# 1,6-Anhydro-N-acetylmuramic acid

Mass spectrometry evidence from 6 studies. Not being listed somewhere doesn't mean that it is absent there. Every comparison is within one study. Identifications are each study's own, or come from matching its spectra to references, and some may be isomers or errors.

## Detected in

* cultured cells (Escherichia coli) — 2 studies
* cultured cells (Klebsiella pneumoniae) — 1 study
* cultured cells (Pasteurella multocida) — 1 study
* cultured cells (Salmonella enterica) — 1 study
* anaerobic microcosm (microbial community) — 1 study
* plastisphere (microbial community) — 1 study